# PG 40:6

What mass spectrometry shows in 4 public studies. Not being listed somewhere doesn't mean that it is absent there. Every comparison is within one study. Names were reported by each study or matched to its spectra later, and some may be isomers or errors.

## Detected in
• brain (Eleutheronema tetradactylum): 1 study
• heart left ventricle (Homo sapiens): 1 study
• gastrocnemius muscle (Mus musculus): 1 study
• heart (Mus musculus): 1 study